## Serum metabolites across diet and NQO1 transgene in mice

Male C57BL/6J mice, wild type or transgenic for a CMV-driven rat NQO1, were fed standard chow or a high-fat diet. Serum was collected after a 24-hour fast and 3-hour refeed and profiled by untargeted LC-MS/MS. NQO1 is an Nrf2-regulated enzyme that reduces quinones using NAD(P)H.

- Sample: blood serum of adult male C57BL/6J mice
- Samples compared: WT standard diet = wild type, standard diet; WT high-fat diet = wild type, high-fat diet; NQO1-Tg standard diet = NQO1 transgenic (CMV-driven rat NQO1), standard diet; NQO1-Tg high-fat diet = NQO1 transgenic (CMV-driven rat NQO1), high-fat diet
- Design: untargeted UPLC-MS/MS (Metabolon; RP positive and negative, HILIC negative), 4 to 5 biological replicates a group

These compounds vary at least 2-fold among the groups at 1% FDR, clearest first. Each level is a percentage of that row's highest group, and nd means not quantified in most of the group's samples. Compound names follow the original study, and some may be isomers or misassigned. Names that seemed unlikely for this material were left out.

- Lauric acid  WT standard diet = <1, WT high-fat diet = 100, NQO1-Tg standard diet = 1, NQO1-Tg high-fat diet = 96
- Capric acid  WT standard diet = 3, WT high-fat diet = 100, NQO1-Tg standard diet = 3, NQO1-Tg high-fat diet = 58
- Dodecanedioic acid  WT standard diet = 4, WT high-fat diet = 96, NQO1-Tg standard diet = 4, NQO1-Tg high-fat diet = 100
- PC 14:0_20:4  WT standard diet = 8, WT high-fat diet = 100, NQO1-Tg standard diet = 8, NQO1-Tg high-fat diet = 77
- CAR 12:0  WT standard diet = 7, WT high-fat diet = 97, NQO1-Tg standard diet = 9, NQO1-Tg high-fat diet = 100
- 4-Ethylphenyl sulfate  WT standard diet = <1, WT high-fat diet = 100, NQO1-Tg standard diet = 1, NQO1-Tg high-fat diet = 58
- FA 12:1  WT standard diet = 11, WT high-fat diet = 69, NQO1-Tg standard diet = 13, NQO1-Tg high-fat diet = 100
- PC 14:0_16:0  WT standard diet = 5, WT high-fat diet = 100, NQO1-Tg standard diet = 5, NQO1-Tg high-fat diet = 70
- SM 32:2;O2  WT standard diet = 11, WT high-fat diet = 71, NQO1-Tg standard diet = 12, NQO1-Tg high-fat diet = 100
- Cer 32:1;O2  WT standard diet = 14, WT high-fat diet = 100, NQO1-Tg standard diet = 12, NQO1-Tg high-fat diet = 82
- Caprylic acid  WT standard diet = 14, WT high-fat diet = 100, NQO1-Tg standard diet = 16, NQO1-Tg high-fat diet = 63
- Hexanoylglycine  WT standard diet = 8, WT high-fat diet = 52, NQO1-Tg standard diet = 11, NQO1-Tg high-fat diet = 100
- Myristic acid  WT standard diet = 15, WT high-fat diet = 85, NQO1-Tg standard diet = 16, NQO1-Tg high-fat diet = 100
- SM 31:1;O2  WT standard diet = 14, WT high-fat diet = 79, NQO1-Tg standard diet = 14, NQO1-Tg high-fat diet = 100
- N-Acetylasparagine  WT standard diet = 88, WT high-fat diet = 12, NQO1-Tg standard diet = 100, NQO1-Tg high-fat diet = 8
- 3-Hydroxymyristic acid  WT standard diet = 23, WT high-fat diet = 100, NQO1-Tg standard diet = 24, NQO1-Tg high-fat diet = 95
- 3-Hydroxybutyric acid  WT standard diet = 12, WT high-fat diet = 57, NQO1-Tg standard diet = 13, NQO1-Tg high-fat diet = 100
- SM 18:1;O2/14:0 or SM 16:1;O2/16:0  WT standard diet = 22, WT high-fat diet = 82, NQO1-Tg standard diet = 25, NQO1-Tg high-fat diet = 100
- 3-Hydroxyhexanoic acid  WT standard diet = 19, WT high-fat diet = 100, NQO1-Tg standard diet = 24, NQO1-Tg high-fat diet = 82
- Butyrylglycine  WT standard diet = 22, WT high-fat diet = 66, NQO1-Tg standard diet = 18, NQO1-Tg high-fat diet = 100
- Sucrose  WT standard diet = 92, WT high-fat diet = 18, NQO1-Tg standard diet = 100, NQO1-Tg high-fat diet = 14
- Tetradecanedioic acid  WT standard diet = 23, WT high-fat diet = 90, NQO1-Tg standard diet = 29, NQO1-Tg high-fat diet = 100
- Sebacic acid  WT standard diet = 26, WT high-fat diet = 100, NQO1-Tg standard diet = 24, NQO1-Tg high-fat diet = 69
- CAR 14:0  WT standard diet = 24, WT high-fat diet = 90, NQO1-Tg standard diet = 39, NQO1-Tg high-fat diet = 100
- Trimethylamine N-oxide  WT standard diet = 74, WT high-fat diet = 6, NQO1-Tg standard diet = 100, NQO1-Tg high-fat diet = 11
- Catechol sulfate  WT standard diet = 12, WT high-fat diet = 100, NQO1-Tg standard diet = 20, NQO1-Tg high-fat diet = 60
- DG 18:2_18:3  WT standard diet = 93, WT high-fat diet = 22, NQO1-Tg standard diet = 100, NQO1-Tg high-fat diet = 25
- 3-Hydroxyoctanoic acid  WT standard diet = 19, WT high-fat diet = 96, NQO1-Tg standard diet = 29, NQO1-Tg high-fat diet = 100
- 2-Hydroxydecanoic acid  WT standard diet = 27, WT high-fat diet = 100, NQO1-Tg standard diet = 35, NQO1-Tg high-fat diet = 76
- CAR 10:0  WT standard diet = 21, WT high-fat diet = 89, NQO1-Tg standard diet = 33, NQO1-Tg high-fat diet = 100
- CAR 20:2  WT standard diet = 73, WT high-fat diet = 19, NQO1-Tg standard diet = 100, NQO1-Tg high-fat diet = 33
- Chenodeoxycholic acid  WT standard diet = 72, WT high-fat diet = 19, NQO1-Tg standard diet = 100, NQO1-Tg high-fat diet = 27
- 3-Hydroxydodecanoic acid  WT standard diet = 23, WT high-fat diet = 100, NQO1-Tg standard diet = 31, NQO1-Tg high-fat diet = 90
- Cer 18:0;O2/16:0  WT standard diet = 23, WT high-fat diet = 100, NQO1-Tg standard diet = 22, NQO1-Tg high-fat diet = 63
- Indole-3-propionic acid  WT standard diet = 100, WT high-fat diet = 9, NQO1-Tg standard diet = 62, NQO1-Tg high-fat diet = 15
- FA 14:1  WT standard diet = 24, WT high-fat diet = 50, NQO1-Tg standard diet = 26, NQO1-Tg high-fat diet = 100
- Caffeic acid sulfate  WT standard diet = 95, WT high-fat diet = 17, NQO1-Tg standard diet = 100, NQO1-Tg high-fat diet = 22
- DG 18:2_18:2  WT standard diet = 90, WT high-fat diet = 26, NQO1-Tg standard diet = 100, NQO1-Tg high-fat diet = 24
- N-Acetylglucosamine or N-Acetylgalactosamine  WT standard diet = 99, WT high-fat diet = 19, NQO1-Tg standard diet = 100, NQO1-Tg high-fat diet = 16
- Cer 18:0;O3/16:0  WT standard diet = 29, WT high-fat diet = 100, NQO1-Tg standard diet = 27, NQO1-Tg high-fat diet = 77
- MG 14:0  WT standard diet = 16, WT high-fat diet = 95, NQO1-Tg standard diet = 15, NQO1-Tg high-fat diet = 100
- CAR 18:2  WT standard diet = 68, WT high-fat diet = 26, NQO1-Tg standard diet = 100, NQO1-Tg high-fat diet = 29
- Acetylglycine  WT standard diet = 31, WT high-fat diet = 54, NQO1-Tg standard diet = 31, NQO1-Tg high-fat diet = 100
- N-Acetylarginine  WT standard diet = 100, WT high-fat diet = 36, NQO1-Tg standard diet = 78, NQO1-Tg high-fat diet = 31
- Ergothioneine  WT standard diet = 100, WT high-fat diet = 23, NQO1-Tg standard diet = 94, NQO1-Tg high-fat diet = 36
- N-Acetylproline  WT standard diet = 100, WT high-fat diet = 38, NQO1-Tg standard diet = 69, NQO1-Tg high-fat diet = 24
- GMP  WT standard diet = 100, WT high-fat diet = 13, NQO1-Tg standard diet = 81, NQO1-Tg high-fat diet = 19
- PC 18:0_18:1  WT standard diet = 45, WT high-fat diet = 100, NQO1-Tg standard diet = 47, NQO1-Tg high-fat diet = 88
- 4-Vinylphenol sulfate  WT standard diet = 81, WT high-fat diet = 23, NQO1-Tg standard diet = 100, NQO1-Tg high-fat diet = 22
- CAR 18:3  WT standard diet = 89, WT high-fat diet = 28, NQO1-Tg standard diet = 100, NQO1-Tg high-fat diet = 37
- FA 16:2  WT standard diet = 100, WT high-fat diet = 31, NQO1-Tg standard diet = 92, NQO1-Tg high-fat diet = 32
- 1,5-Anhydroglucitol  WT standard diet = 91, WT high-fat diet = 44, NQO1-Tg standard diet = 100, NQO1-Tg high-fat diet = 51
- Aconitic acid  WT standard diet = 31, WT high-fat diet = 100, NQO1-Tg standard diet = 35, NQO1-Tg high-fat diet = 98
- 14-HDoHE or 17-HDoHE  WT standard diet = 100, WT high-fat diet = 32, NQO1-Tg standard diet = 87, NQO1-Tg high-fat diet = 21
- Campesterol  WT standard diet = 100, WT high-fat diet = 43, NQO1-Tg standard diet = 82, NQO1-Tg high-fat diet = 38
- PC 16:0_16:1  WT standard diet = 45, WT high-fat diet = 95, NQO1-Tg standard diet = 40, NQO1-Tg high-fat diet = 100
- CAR 6:0;DC  WT standard diet = 41, WT high-fat diet = 85, NQO1-Tg standard diet = 55, NQO1-Tg high-fat diet = 100
- N-Acetyltryptophan  WT standard diet = 100, WT high-fat diet = 50, NQO1-Tg standard diet = 80, NQO1-Tg high-fat diet = 39
- Alanine  WT standard diet = 100, WT high-fat diet = 55, NQO1-Tg standard diet = 86, NQO1-Tg high-fat diet = 47
- 3-Hydroxystearic acid  WT standard diet = 100, WT high-fat diet = 36, NQO1-Tg standard diet = 74, NQO1-Tg high-fat diet = 47
- Pyruvic acid  WT standard diet = 100, WT high-fat diet = 43, NQO1-Tg standard diet = 80, NQO1-Tg high-fat diet = 32
- PC P-16:0/20:4  WT standard diet = 82, WT high-fat diet = 45, NQO1-Tg standard diet = 100, NQO1-Tg high-fat diet = 51
- Linoleic acid  WT standard diet = 100, WT high-fat diet = 38, NQO1-Tg standard diet = 88, NQO1-Tg high-fat diet = 45
- 1-Carboxyethylisoleucine  WT standard diet = 88, WT high-fat diet = 100, NQO1-Tg standard diet = 63, NQO1-Tg high-fat diet = 40
- PE 18:1_18:2  WT standard diet = 88, WT high-fat diet = 58, NQO1-Tg standard diet = 100, NQO1-Tg high-fat diet = 45
- DG 18:2_20:4  WT standard diet = 91, WT high-fat diet = 43, NQO1-Tg standard diet = 100, NQO1-Tg high-fat diet = 62
- Octadecanedioic acid  WT standard diet = 43, WT high-fat diet = 100, NQO1-Tg standard diet = 40, NQO1-Tg high-fat diet = 55
- Cer 18:1;O2/22:1  WT standard diet = 44, WT high-fat diet = 100, NQO1-Tg standard diet = 62, NQO1-Tg high-fat diet = 90
- SM 39:2;O2  WT standard diet = 47, WT high-fat diet = 93, NQO1-Tg standard diet = 53, NQO1-Tg high-fat diet = 100
- gamma-Glu-Trp  WT standard diet = 50, WT high-fat diet = 100, NQO1-Tg standard diet = 41, NQO1-Tg high-fat diet = 88
- SM 18:2;O2/24:2  WT standard diet = 100, WT high-fat diet = 45, NQO1-Tg standard diet = 93, NQO1-Tg high-fat diet = 52
- CAR 6:0  WT standard diet = 46, WT high-fat diet = 69, NQO1-Tg standard diet = 61, NQO1-Tg high-fat diet = 100
- 1-Carboxyethylleucine  WT standard diet = 97, WT high-fat diet = 100, NQO1-Tg standard diet = 83, NQO1-Tg high-fat diet = 44
- CAR 20:3  WT standard diet = 100, WT high-fat diet = 49, NQO1-Tg standard diet = 99, NQO1-Tg high-fat diet = 65

Diet, not genotype, dominates the pattern. Medium-chain fatty acids, dicarboxylic acids, medium-chain 3-hydroxy fatty acids, medium-chain acylcarnitines and 4-ethylphenyl sulfate peak in the high-fat groups. Trimethylamine N-oxide, indole-3-propionic acid, sucrose and plant-derived compounds such as caffeic acid sulfate and campesterol peak on chow, reflecting differences in diet ingredients and gut microbial metabolism.